## PE 42:3

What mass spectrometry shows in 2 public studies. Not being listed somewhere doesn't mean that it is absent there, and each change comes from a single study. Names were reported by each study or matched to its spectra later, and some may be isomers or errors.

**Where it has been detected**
- esophageal squamous cell carcinoma cells (Homo sapiens); 1 study
- ovary (Mytilus edulis); 1 study
- testis (Mytilus edulis); 1 study